TG 20:3_32:1

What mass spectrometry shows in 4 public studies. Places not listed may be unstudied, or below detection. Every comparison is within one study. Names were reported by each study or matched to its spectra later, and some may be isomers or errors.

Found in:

blood serum (Homo sapiens)	1 study
blood plasma (Homo sapiens)	1 study
breast cancer cell lines (Homo sapiens)	1 study
EO771 cells (Mus musculus)	1 study

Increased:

6-month convalescence vs acute COVID-19 [EDTA blood plasma of adults]: 1.5-fold (n=117)
palmitoleic acid (5 µM, 2 days) vs DMSO [mouse EO771 breast cancer cells]: 4.7-fold (n=3)